**Metabolites in untreated IACS-010759-responsive ER+ breast cancer bone-metastasis xenografts in nude mice [1-368 of 736]**

These are untreated tumours from a patient-derived xenograft model that was established from a spinal bone metastasis of oestrogen receptor-positive breast cancer progressing under endocrine therapy. The tumours were grown in the interscapular fat pad of female Swiss nude mice. The model regresses under IACS-010759, an oral inhibitor of mitochondrial respiratory complex I, and these tumours were the vehicle controls in a pharmacodynamic study. Whole tumour pieces were extracted with methanol and profiled by untargeted liquid chromatography–mass spectrometry.

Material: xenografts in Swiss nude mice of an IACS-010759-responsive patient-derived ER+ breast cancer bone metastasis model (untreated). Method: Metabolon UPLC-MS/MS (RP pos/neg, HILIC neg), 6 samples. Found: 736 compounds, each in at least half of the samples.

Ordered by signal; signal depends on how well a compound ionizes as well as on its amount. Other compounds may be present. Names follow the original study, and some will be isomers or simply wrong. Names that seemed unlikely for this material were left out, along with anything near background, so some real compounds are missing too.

1. Glutamic acid
2. Betaine
3. Creatine
4. Glutamine
5. Proline
6. Carnitine
7. Leucine
8. CAR 2:0
9. Aspartic acid
10. Isoleucine
11. Valine
12. Threonine
13. Methionine
14. Phenylalanine
15. Alanine
16. 5-Aminovaleric acid betaine
17. N-Acetylaspartic acid
18. Choline
19. Thioproline
20. Palmitic acid
21. Arginine
22. Nicotinamide
23. Lysine
24. PC 16:0_18:1
25. Glycine
26. Oleic acid or Vaccenic acid
27. Asparagine
28. Glycerophosphocholine
29. Stearic acid
30. Lactic acid
31. Taurine
32. Phosphocholine
33. Serine
34. Cer 18:1;O2/16:0
35. Tryptophan
36. PC 18:0_18:1
37. Citrulline
38. Tyrosine
39. PC 16:0_18:2
40. CAR 4:0
41. Pyroglutamic acid
42. Pantothenic acid
43. CAR 16:0
44. Malic acid
45. Pipecolic acid
46. AMP
47. Phosphate
48. Stachydrine
49. PC 16:0_20:4
50. Deoxycarnitine
51. SM 34:1;O2
52. Citric acid
53. Cysteine
54. CAR 18:0
55. Threonic acid
56. PC 18:0_18:2 (tentative)
57. trans-4-Hydroxyproline
58. Erythronic acid (tentative)
59. Homostachydrine (tentative)
60. 3-Methylhistidine
61. PC 16:0_16:1 (tentative)
62. PC 18:0_20:4
63. Urea
64. Linoleic acid
65. Glutathione
66. Ascorbic acid
67. CAR 18:1
68. SM 18:0;O2/16:0 (tentative)
69. PC 18:1_18:1
70. Phosphoethanolamine
71. LPC 16:0
72. PE 18:0_20:4
73. Cer 18:0;O2/16:0
74. Inosine
75. CAR 14:0
76. Methyl phosphate
77. gamma-Glu-Gln
78. PS 18:0_18:1
79. PE 18:0_18:1
80. IMP
81. Succinic acid
82. PE P-16:0/20:4 (tentative)
83. CAR 3:0
84. CAR 4:0;OH
85. Palmitoleic acid
86. N-Acetylaspartylglutamic acid
87. Histidine
88. Ethylmalonic acid
89. SM 18:1;O2/24:1 or SM 18:2;O2/24:0 (tentative)
90. 3-Hydroxy-3-methylglutaric acid
91. Fumaric acid
92. PC 16:0_22:6
93. Guanidoacetic acid
94. ADMA or SDMA
95. Xanthine
96. 4-(Methylamino)butanoic acid
97. Cytidine
98. Cystathionine
99. Hypoxanthine
100. Uridine
101. Glyceric acid
102. PE P-16:0/18:1 (tentative)
103. Glycerophosphoethanolamine
104. HexCer 18:1;O2/16:0
105. Mead acid
106. Creatinine
107. Trigonelline
108. Hypotaurine
109. myo-Inositol
110. Cholesterol
111. Trimethylamine N-oxide
112. PE 18:1_18:1
113. LPC 18:0
114. Adenosine
115. 4-Guanidinobutanoic acid
116. CAR 16:1 (tentative)
117. PI 18:0_20:4
118. PE 16:0_18:1
119. gamma-Glu-Glu
120. N6,N6,N6-Trimethyllysine
121. Cystine
122. PE P-18:0/20:4 (tentative)
123. Docosahexaenoic acid
124. PS 18:0_18:2
125. Urocanic acid
126. Ornithine
127. PC 16:0_16:0
128. Myristic acid
129. LPI 18:0
130. GMP
131. Cysteine-glutathione disulfide
132. Spermidine
133. Ergothioneine
134. beta-Citrylglutamic acid
135. 5'-Methylthioadenosine
136. PC 18:2_18:2
137. PE 18:0_18:2 (tentative)
138. Histamine
139. Sphingosine
140. PE 18:1_20:4 (tentative)
141. Glutathione disulfide
142. LPC 18:1
143. Methionine sulfoxide
144. CAR 16:0;OH
145. 3-Hydroxyisovalerylcarnitine
146. LPE 18:0
147. FA 22:4
148. gamma-Glu-Gly
149. PC 18:1_22:6 (tentative)
150. PS 18:0_20:4
151. N-Acetyltaurine
152. Sulfate (tentative)
153. 2-Hydroxypalmitic acid
154. CAR 24:0 (tentative)
155. N6-Methyllysine
156. CAR 12:0
157. PC 18:2_20:4 (tentative)
158. CAR 3:0;DC
159. Glucose
160. Spermine
161. UDP-N-acetylglucosamine or UDP-N-acetylgalactosamine
162. 1-Methylhistamine
163. UMP
164. N,N-Dimethylalanine
165. Heme
166. CAR 14:1 (tentative)
167. CMP
168. SM 18:2;O2/16:0 or SM 18:1;O2/16:1 (tentative)
169. FA 22:5
170. Argininosuccinic acid
171. SM 18:1;O2/16:0;O (tentative)
172. FA 20:3
173. LPE P-16:0 (tentative)
174. CAR 18:2 (tentative)
175. FA 20:1
176. Dimethylglycine
177. PE 16:0_20:4 (tentative)
178. Imidazolelactic acid
179. SM 42:3;O2 (tentative)
180. CAR 5:0
181. CAR 6:0
182. CAR 20:0 (tentative)
183. PC 18:0_22:6
184. PS 16:0_18:1
185. N5-Acetylornithine
186. beta-Alanine
187. MG 16:0
188. N-Acetylputrescine
189. Capric acid
190. Cer 18:1;O2/18:0 (tentative)
191. LPE 20:4 (tentative)
192. PE 18:1_18:2 (tentative)
193. PC 14:0_16:0
194. PC 16:0_18:0
195. Phytosphingosine
196. CAR 20:3 (tentative)
197. PI 16:0_20:4 (tentative)
198. N6,N6-Dimethyllysine
199. MG 18:1
200. Lauric acid
201. FA 20:2
202. Cer 18:1;O2/16:0;OH
203. N-Acetylmethionine
204. 1-Methylnicotinamide
205. LPI 16:0
206. SM 18:1;O2/22:0 (tentative)
207. PE P-18:0/18:1
208. Aconitic acid
209. N-Acetylalanine
210. CAR 20:4
211. CAR 6:0;OH
212. Phenol sulfate
213. 5-Aminopentanoic acid
214. gamma-Glu-Met
215. Cer 18:2;O2/16:0 (tentative)
216. Adenylosuccinic acid
217. S-Adenosylhomocysteine
218. N-Acetylthreonine
219. CAR 18:1;OH
220. Ribonic acid
221. PC 14:0_20:4 (tentative)
222. LPE 18:1
223. Methyl glucopyranoside
224. PI 16:0_18:1 (tentative)
225. Indoxyl sulfate
226. SM 18:1;O2/24:0
227. Pro-Hyp
228. UDP-glucuronic acid
229. Caprylic acid
230. gamma-Glu-Cys
231. 2-Hydroxyglutaric acid
232. Arachidic acid
233. S-Adenosylmethionine
234. Succinylcarnitine
235. Glycerol 3-phosphate
236. N-Acetylneuraminic acid
237. Uracil
238. Guanosine
239. gamma-Glu-Ala
240. Uric acid
241. PG 16:0_18:1
242. CAR 20:1 (tentative)
243. LPE P-18:0 (tentative)
244. CAR 22:0 (tentative)
245. Adenine
246. N-Monomethylarginine
247. CAR 24:1 (tentative)
248. Sarcosine
249. PI 18:1_20:4 (tentative)
250. LPE 18:0 (tentative)
251. Putrescine
252. CAR 8:0;OH
253. Orotic acid
254. N-Acetylserine
255. Heptadecanoic acid
256. Pseudouridine
257. SM 38:1;O2 (tentative)
258. Pentadecanoic acid
259. FA 18:3
260. LPG 18:1 (tentative)
261. 4-Hydroxyphenyllactic acid
262. SM 18:1;O2/14:0 or SM 16:1;O2/16:0 (tentative)
263. LPI 18:1
264. alpha-Tocopherol
265. LPE 16:0
266. Sphinganine
267. 3-Hydroxydecanoic acid
268. Allantoin
269. FA 12:1
270. SM 18:1;O2/18:0
271. SM 33:1;O2 (tentative)
272. PI 18:0_18:2
273. N-Acetylglutamic acid
274. Hexose diphosphate
275. Cer 42:3;O2 (tentative)
276. Maltose
277. 3-Hydroxydodecanoic acid
278. Benzoic acid
279. gamma-Glu-Ser
280. Cys-Gly
281. Pro-Gly
282. PC P-16:0/18:1 (tentative)
283. PE P-16:0/18:2 (tentative)
284. gamma-Glu-Val
285. 3-Hydroxybutyric acid
286. N-Acetylglucosamine or N-Acetylgalactosamine
287. 1,5-Anhydroglucitol
288. gamma-Glu-Thr
289. FA 22:1
290. Glycerol
291. PE 16:0_22:6 (tentative)
292. EPA
293. 3-Ureidopropionic acid
294. PE 18:0_22:6 (tentative)
295. CAR 17:0 (tentative)
296. Cer 32:1;O2 (tentative)
297. ADP
298. CAR 20:2 (tentative)
299. C-Glycosyltryptophan
300. S-Methylcysteine
301. PC P-16:0/16:0 (tentative)
302. N-Acetylglucosaminylasparagine
303. CoA-glutathione (tentative)
304. 6-Phosphogluconic acid
305. UDP
306. PI 18:0_18:1 (tentative)
307. PE 18:1_22:6 (tentative)
308. gamma-Glu-Leu
309. LPI 20:4 (tentative)
310. SM 36:0;O2 (tentative)
311. SM 18:1;O2/22:1 or SM 18:2;O2/22:0 or SM 16:1;O2/24:1 (tentative)
312. Methylsuccinic acid
313. Glycerophosphoglycerol
314. 3-Hydroxyoctanoic acid
315. MG 18:2
316. SM 41:2;O2 (tentative)
317. Itaconic acid
318. gamma-Glu-His
319. 4-Acetamidobutanoic acid
320. LPC 16:1 (tentative)
321. PC P-16:0/20:4 (tentative)
322. CAR 8:0
323. HexCer 18:1;O2/18:0
324. LPC 18:2
325. Sedoheptulose 7-phosphate
326. Phenylacetylglycine
327. Sedoheptulose
328. Imidazolepropionic acid
329. 1-Methyl-4-imidazoleacetic acid
330. 3-Hydroxyisobutyric acid
331. Cer 18:2;O2/18:0 (tentative)
332. CAR 15:0 (tentative)
333. SM 18:1;O2/23:0 (tentative)
334. NAD+
335. CAR 22:1 (tentative)
336. Hippuric acid
337. Malonic acid
338. 2-Oxoglutaric acid
339. FA 14:2 (tentative)
340. Mannonic acid (tentative)
341. LPG 16:0 (tentative)
342. Bilirubin
343. CAR 12:1
344. Maltotriose
345. LPS 18:1
346. 2,4-Dihydroxybutanoic acid
347. 3-Aminoisobutyric acid
348. 2-Hydroxy-3-methylbutyric acid
349. UDP-glucose
350. 3-Phosphoglyceric acid
351. cis-Urocanic acid
352. CAR 10:0;OH
353. Gluconic acid
354. Sphingadienine
355. gamma-Glu-Lys
356. LPC 16:0 (tentative)
357. CAR 10:0
358. Oxalic acid
359. FAD
360. Betaine aldehyde
361. 1-Methyladenosine
362. Methionine sulfone
363. GDP
364. HexCer 18:1;O2/24:1 (tentative)
365. Fructoselysine
366. p-Cresol sulfate
367. Thiamine
368. N1-Acetylspermidine or N8-Acetylspermidine

Glutamate, betaine, creatine, glutamine and proline head the list, followed by carnitine, acetylcarnitine and branched-chain amino acids. N-acetylaspartate and thioproline also rank fairly high. Mouse stroma and blood are part of every xenograft, so host and human contributions cannot be separated.